## Metabolites in feces of saline-gavaged control mice (positive-ion LC-MS)

Feces were collected from mice given a daily oral gavage of physiological saline. These animals are the control group in a study of a human-derived Limosilactobacillus fermentum strain (M5e) that lowers blood urate in mice. Fecal metabolites were profiled by untargeted reversed-phase LC-MS in positive-ion mode.

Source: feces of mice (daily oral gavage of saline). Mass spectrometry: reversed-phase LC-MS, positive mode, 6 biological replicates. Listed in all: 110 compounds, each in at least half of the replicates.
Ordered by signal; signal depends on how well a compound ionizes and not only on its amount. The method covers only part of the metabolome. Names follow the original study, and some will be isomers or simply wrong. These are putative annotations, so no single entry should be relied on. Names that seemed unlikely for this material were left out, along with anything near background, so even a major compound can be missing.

MG 18:2; LPC 18:2; LPE 16:0; MG 18:1; LPC 18:1; 7-Ketodeoxycholic acid; LPC 18:0; 9-OxoODE; Palmitoylethanolamide; Isoleucine; 9,10-DiHOME; Leu-Ile; Leu-Val; Kynurenic acid; Choline; Betaine; Leu-Phe; PC 16:0_20:3; 5-Hydroxyindoleacetic acid; Pantothenic acid; Ile-Tyr; Phe-Pro.
Leu-Pro; PE 16:0_20:4; LPC 18:3; LPC 17:0; MG 18:3; Ile-Arg; LPC 15:0; Biliverdin; LPC 22:6; LPC 16:1; Cytosine; CAR 18:2; Adenosine; Ile-Lys; CAR 16:0; Nicotinic acid; Glu-Ile; Pipecolic acid; Cer 18:1;O2/16:0; Val-Pro; Phe-Ala; Gly-Phe.
Proline; Ile-Trp; Trehalose; LPC 20:4; CAR 10:0; Lys-Phe; Uracil; N-Acetylcadaverine; Met-Pro; Deoxyadenosine; Methionine; Thymine; FA 20:4; Methylimidazoleacetic acid; CAR 14:0; Trigonelline; LPC 20:3; Urocanic acid; CAR 16:1; CAR 12:0; 7-Methyladenine; Cytidine.
Urea; Indolelactic acid; Isovalerylglycine; Lysine; Gln-Leu; FA 20:1; 4-Guanidinobutanoic acid; Xanthurenic acid; Lys-Gly; Pheophorbide A; LPC 20:5; MG 16:0; His-Phe; Stachydrine; CAR 14:1; 4-Pyridoxic acid; His-Leu; CAR 5:0; Glutamic acid; Indole-3-acetic acid; Alanine; Pyridoxine.
7-Methylguanosine; Uridine; Ala-Val; 5'-Methylthioadenosine; Aspartic acid; Val-Val; Carnitine; 3-Methylhistamine; 5-Methylcytosine; Ala-Pro; CAR 2:0; Cer 18:1;O2/18:0; Pyridoxamine; Daidzin; Uric acid; Nicotinamide; Lys-Tyr; Histamine; His-Tyr; His-Pro; Deoxyinosine; Citrulline.

Monoacylglycerols and lysophosphatidylcholines dominate the top of the list, followed by a bile acid and oxidized linoleic acid derivatives. Pheophorbide A, a breakdown product of chlorophyll, comes from plant material in the diet.